## Small molecules in kitten (Felis catus) blood serum by reverse-phase LC-MS, positive ion mode

Young domestic cats (5–10 months old) were fed a commercial kitten diet, either alone or supplemented with 500 or 1000 mg/kg lactoferrin, for six weeks. Lactoferrin is an iron-binding milk glycoprotein thought to support immunity and gut barrier function. Blood was taken after an overnight fast, and all animals are pooled here. Extracts were profiled by untargeted LC-MS with positive electrospray ionization.

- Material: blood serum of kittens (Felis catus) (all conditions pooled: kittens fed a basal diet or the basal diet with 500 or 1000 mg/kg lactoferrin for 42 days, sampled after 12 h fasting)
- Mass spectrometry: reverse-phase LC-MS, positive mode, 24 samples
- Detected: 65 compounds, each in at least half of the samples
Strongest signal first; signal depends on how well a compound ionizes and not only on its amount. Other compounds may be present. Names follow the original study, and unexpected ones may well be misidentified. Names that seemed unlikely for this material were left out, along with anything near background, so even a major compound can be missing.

Rank	Molecule
1	LPC 18:0
2	LPC 16:0
3	LPC 18:2
4	LPC 18:1
5	LPC 20:4
6	LPC 22:6
7	LPC 17:0
8	LPC 16:1
9	Phenylalanine
10	Leucine
11	PC 16:0_18:1
12	LPC 20:2
13	Valine
14	Choline
15	Isoleucine
16	CAR 2:0
17	LPC 15:0
18	Felinine
19	Proline
20	Tyrosine
21	LPE 22:6
22	Methionine
23	Kynurenine
24	Creatinine
25	CAR 18:1
26	Stachydrine
27	S1P
28	LPE 18:0
29	gamma-Glu-Phe
30	Carnitine
31	gamma-Glu-Leu
32	Sphingosine
33	2-Methylbutyrylcarnitine
34	Trimethylamine N-oxide
35	CAR 5:0
36	N6,N6,N6-Trimethyllysine
37	Pro-Hyp
38	N6-Acetyllysine
39	CAR 3:0
40	gamma-Glu-Val
41	1-Methyladenosine
42	CAR 4:0
43	N-Acetylalanine
44	gamma-Glu-Tyr
45	gamma-Glu-Gly
46	Serotonin
47	Uridine
48	Lysine
49	1-Methylnicotinamide
50	Deoxycarnitine
51	Methionine sulfoxide
52	N-Acetylneuraminic acid
53	Homoarginine
54	N1-Acetylspermidine
55	Serine
56	N-Acetylglucosamine
57	Kynurenic acid
58	Indole-3-propionic acid
59	Anserine
60	N-Acetyltryptophan
61	Indole-3-acetic acid
62	gamma-Glu-Glu
63	1,5-Anhydroglucitol
64	Ornithine
65	Pyridoxine

Lysophosphatidylcholines with 16:0, 18:0, 18:1 and 18:2 chains lead the positive-mode list, followed by essential amino acids such as phenylalanine, leucine and valine. Felinine, the cat-specific sulfur amino acid, is detected together with acetylcarnitine and other short-chain acylcarnitines. Blood was collected into EDTA tubes, so the material may be closer to plasma than to serum.